CL 76:10

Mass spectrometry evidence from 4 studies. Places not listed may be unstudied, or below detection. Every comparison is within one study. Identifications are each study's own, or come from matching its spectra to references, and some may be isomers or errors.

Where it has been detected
- skin fibroblasts (Homo sapiens) — 1 study
- esophageal squamous cell carcinoma cells (Homo sapiens) — 1 study
- gastrocnemius muscle (Mus musculus) — 1 study
- heart (Mus musculus) — 1 study

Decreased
- Taz knockout vs wild type, both on control chow [heart of mice]: 31x (n=6)